**O-Acetylhomoserine**

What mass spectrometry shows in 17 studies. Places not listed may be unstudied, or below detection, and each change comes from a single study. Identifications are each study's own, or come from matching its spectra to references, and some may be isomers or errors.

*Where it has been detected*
- cultured cells (Saccharomyces cerevisiae)  2 studies
- cultured cells (Candida albicans)  1 study
- cultured cells (Caulobacter vibrioides)  1 study
- mycelium (Glomerella cingulata)  1 study
- cultured cells (Hannaella zeae)  1 study
- blood plasma (Homo sapiens)  1 study
- blood serum (Homo sapiens)  1 study
- feces (Homo sapiens)  1 study
- cultured cells (Nostoc sp.)  1 study
- cultured cells (Streptomyces virginiae)  1 study
- leaf (Vitis vinifera)  1 study
- supragingival dental plaque (microbial community with Homo sapiens)  1 study

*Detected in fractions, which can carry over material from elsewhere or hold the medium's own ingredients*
- cultured cells, culture medium (Aspergillus fumigatus)  1 study
- cultured cells, culture medium (Enterococcus faecalis)  1 study
- cultured cells, culture medium (Klebsiella aerogenes)  1 study
- cultured cells, culture medium (Morganella morganii)  1 study
- cultured cells, culture medium (Proteus mirabilis)  1 study
- cultured cells, culture medium (Providencia stuartii)  1 study
- cultured cells, culture medium (Saccharomyces cerevisiae)  1 study
- cultured cells, culture medium (Staphylococcus aureus)  1 study
- synthetic bacterial community culture, culture medium (microbial community)  1 study

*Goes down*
- confrontation culture with fungal pathogen vs KH13 grown alone [mycelium of Streptomyces strain KH13 (Streptomyces virginiae) scraped from CPDA plates]: 1.6-fold (n=3)
- esca scorched leaves vs healthy vines [leaves of field-grown Vitis vinifera 'Malvasia Fina' vines]: 9-fold (n=6)
- esca scorched vs chlorotic leaves [leaves of field-grown Vitis vinifera 'Malvasia Fina' vines]: 4.9-fold (n=6)